Metabolite changes in Changsha stinky tofu brine after 30 days of fermentation, negative-ion LC-MS

The fermented brine used to flavour Changsha stinky tofu contains a mixed bacterial community growing on soybean and vegetable ingredients. Over time, these bacteria degrade amino acids, sugars and lipids. Here brine fermented for 30 days is compared with brine at day 0.

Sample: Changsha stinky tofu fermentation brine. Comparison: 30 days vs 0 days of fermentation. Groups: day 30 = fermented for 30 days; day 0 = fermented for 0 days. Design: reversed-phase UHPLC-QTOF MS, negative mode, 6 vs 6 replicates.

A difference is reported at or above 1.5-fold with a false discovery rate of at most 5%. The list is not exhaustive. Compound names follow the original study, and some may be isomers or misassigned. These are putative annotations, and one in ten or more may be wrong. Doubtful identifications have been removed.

Of 54 compounds compared, 21 were higher and 23 lower in “day 30” than in “day 0”.

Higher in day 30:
- Oleic acid; 87-fold, 6/6 agree, q=7e-18
- Caproic acid; 70-fold, 6/6 agree, q=1e-10
- Indole-3-acetic acid; 53-fold, 6/6 agree, q=6e-17
- 10-Hydroxystearic acid; 38-fold, 6/6 agree, q=5e-18
- Benzoic acid; 31-fold, 6/6 agree, q=1e-16
- Palmitic acid; 21-fold, 6/6 agree, q=9e-16
- Indolelactic acid; 15-fold, 6/6 agree, q=8e-17
- 9,10,13-Trihydroxystearic acid; 10-fold, 6/6 agree, q=7e-15
- Indole-3-carboxylic acid; 9.5-fold, 6/6 agree, q=3e-10
- 2-Isopropylmalic acid; 8.4-fold, 6/6 agree, q=8e-13
- Indole-3-carboxaldehyde; 7-fold, 6/6 agree, q=3e-13
- N-Acetylglutamic acid; 5.7-fold, 6/6 agree, q=7e-14
- Glutaric acid; 5.6-fold, 6/6 agree, q=2e-13
- Leu-Ile; 4.9-fold, 6/6 agree, q=2e-11
- Myristic acid; 4.7-fold, 6/6 agree, q=7e-09
- FA 18:2; 4.6-fold, 6/6 agree, q=3e-12
- 4-Hydroxybenzoic acid; 4-fold, 6/6 agree, q=2e-13
- 9,10-DiHOME; 3.2-fold, 6/6 agree, q=2e-13
- Pantothenic acid; 2.9-fold, 6/6 agree, q=5e-12
- Inosine; 2.4-fold, 6/6 agree, q=1e-10
- Xanthine; 1.6-fold, 6/6 agree, q=0.0001

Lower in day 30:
- Trehalose; 260-fold, 6/6 agree, q=7e-18
- Citric acid; 190-fold, 6/6 agree, q=1e-19
- Daidzin; 170-fold, 6/6 agree, q=3e-20
- cis-Aconitic acid; 73-fold, 6/6 agree, q=7e-17
- Pyroglutamic acid; 23-fold, 6/6 agree, q=4e-16
- LPC 16:0; 16-fold, 6/6 agree, q=1e-11
- Tryptophan; 11-fold, 6/6 agree, q=9e-16
- LPC 18:3; 11-fold, 6/6 agree, q=4e-14
- 4-Hydroxycinnamic acid; 8.6-fold, 6/6 agree, q=3e-12
- LPC 18:2; 8.5-fold, 6/6 agree, q=1e-14
- LPC 18:1; 7.7-fold, 6/6 agree, q=1e-11
- LPE 16:0; 6.4-fold, 6/6 agree, q=1e-13
- GMP; 6-fold, 6/6 agree, q=7e-13
- LPE 18:3; 5.9-fold, 6/6 agree, q=9e-11
- Phenylalanine; 4.2-fold, 6/6 agree, q=3e-13
- LPE 18:2; 4.2-fold, 6/6 agree, q=1e-12
- Tyrosine; 3.4-fold, 6/6 agree, q=3e-12
- 13-HODE; 2.9-fold, 6/6 agree, q=6e-12
- Soyasaponin I; 2.7-fold, 6/6 agree, q=6e-11
- 9-OxoODE; 2.6-fold, 6/6 agree, q=2e-05
- Daidzein; 2.3-fold, 6/6 agree, q=4e-11
- LPE 18:1; 2.3-fold, 6/6 agree, q=1e-06
- Guanosine; 2-fold, 6/6 agree, q=3e-07

By day 30, oleic acid, caproic acid, indole-3-acetic acid and benzoic acid are many-fold higher. Trehalose, citric acid, daidzin, cis-aconitic acid and pyroglutamic acid are strongly depleted. Tryptophan, phenylalanine and tyrosine all decline, fitting their conversion into aromatic breakdown products.